== Root metabolites of drought-resistant alfalfa (Medicago sativa) cultivar WL168: 5 days of rewatering versus 7 days of drought ==

Seedlings of the drought-resistant alfalfa cultivar WL168 were grown in soil for 30 days. They were then droughted for 7 days, until soil relative water content fell to 12-15%, and afterwards rewatered to 70-80% for 5 days. Roots from the rewatered plants are compared with roots sampled at the end of the drought. Metabolites were profiled by untargeted reverse-phase UPLC-QTOF mass spectrometry in positive ion mode.

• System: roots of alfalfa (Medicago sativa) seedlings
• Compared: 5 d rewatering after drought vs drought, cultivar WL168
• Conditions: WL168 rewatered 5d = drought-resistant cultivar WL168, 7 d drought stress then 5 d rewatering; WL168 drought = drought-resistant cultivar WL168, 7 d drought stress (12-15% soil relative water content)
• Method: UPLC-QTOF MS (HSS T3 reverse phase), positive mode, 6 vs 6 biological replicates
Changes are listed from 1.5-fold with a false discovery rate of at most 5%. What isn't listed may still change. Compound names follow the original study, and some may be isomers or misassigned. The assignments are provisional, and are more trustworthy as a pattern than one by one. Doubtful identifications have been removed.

Of 25 compounds tested, 6 were higher and 4 lower in “WL168 rewatered 5d” than in “WL168 drought”.

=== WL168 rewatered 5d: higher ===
Liquiritigenin: 4.3×, 6/6 agree; LPE 18:2: 3.1×, 6/6 agree; Formononetin 7-O-(6-O-malonyl-beta-glucoside): 2.8×, 6/6 agree; Coumestrol: 2.3×, 6/6 agree; LPC 18:3: 2.1×, 5/6 agree; Isoleucine: 1.8×, 6/6 agree.

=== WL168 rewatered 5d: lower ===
Pipecolic acid: 5.5×, 6/6 agree; Stigmasterol: 3.6×, 4/4 agree; 9-OxoODE: 1.7×, 6/6 agree; Hypoxanthine: 1.7×, 6/6 agree.

After rewatering, several isoflavonoid-pathway compounds are higher: liquiritigenin, a malonylated formononetin glucoside and coumestrol. Pipecolic acid, a lysine-derived compound that often accumulates under stress, is lower. Names come from library matching in an untargeted survey and are tentative.